**Polar metabolites detected in shoots of control Lotus creticus plants**

Lotus creticus is a wild Lotus species native to highly saline Mediterranean coastal habitats, and it is studied as a salt-adapted relative of forage Lotus crops. Here the plants were grown in soil for 32 days with nutrient solution and no added salt. Complete vegetative shoots were harvested in mid-light period, and their polar metabolites were profiled by GC-MS after derivatization.

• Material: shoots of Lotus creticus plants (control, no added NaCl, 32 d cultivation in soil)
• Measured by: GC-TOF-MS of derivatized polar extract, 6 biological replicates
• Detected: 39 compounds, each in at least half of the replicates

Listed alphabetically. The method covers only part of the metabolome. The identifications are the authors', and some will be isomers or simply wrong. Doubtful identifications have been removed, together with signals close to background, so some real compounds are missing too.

| Metabolite | Found in |
| --- | --- |
| 3-Hydroxy-3-methylglutaric acid | 6/6 |
| 4-Hydroxybenzoic acid | 6/6 |
| 4-Hydroxycinnamic acid | 6/6 |
| 4-O-Methyl-myo-inositol | 6/6 |
| Alanine | 6/6 |
| Asparagine | 4/6 |
| Aspartic acid | 6/6 |
| beta-Alanine | 6/6 |
| cis-Aconitic acid | 6/6 |
| Citric acid | 6/6 |
| Dehydroascorbic acid | 6/6 |
| Erythritol | 6/6 |
| Erythronic acid | 6/6 |
| Ferulic acid | 6/6 |
| Fructose | 6/6 |
| Fumaric acid | 6/6 |
| GABA | 6/6 |
| Galactaric acid | 6/6 |
| Galactinol | 6/6 |
| Galactonic acid | 6/6 |
| Glucaric acid | 6/6 |
| Glucose | 6/6 |
| Glutamic acid | 6/6 |
| Glyceric acid | 6/6 |
| Glycerophosphoglycerol | 6/6 |
| Lysine | 6/6 |
| Maltose | 3/6 |
| Methyl glucoside | 4/6 |
| myo-Inositol | 6/6 |
| Phosphate | 6/6 |
| Pinitol | 6/6 |
| Putrescine | 6/6 |
| Quinic acid | 6/6 |
| Raffinose | 4/6 |
| Serine | 6/6 |
| Sucrose | 6/6 |
| Threonic acid | 6/6 |
| Threonic acid 1,4-lactone | 6/6 |
| Threonine | 6/6 |

Cyclitols typical of legumes, including pinitol and 4-O-methyl-myo-inositol, are present, as are the raffinose-family sugars galactinol and raffinose. The amino acids include the stress-associated GABA. The list records which compounds were detected and is not a ranking.